Title: DGDG 34:2

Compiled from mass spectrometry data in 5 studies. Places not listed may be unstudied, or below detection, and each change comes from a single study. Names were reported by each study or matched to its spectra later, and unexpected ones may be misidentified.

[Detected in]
seedling (Arabidopsis thaliana)  1 study
seed (Chenopodium album)  1 study
seed (Chenopodium formosanum)  1 study
seed (Chenopodium quinoa)  1 study
leaf (Solanum lycopersicum)  1 study
fruit pericarp (Solanum lycopersicum)  1 study
berry (Vitis vinifera)  1 study
ocean water column (microbial community)  1 study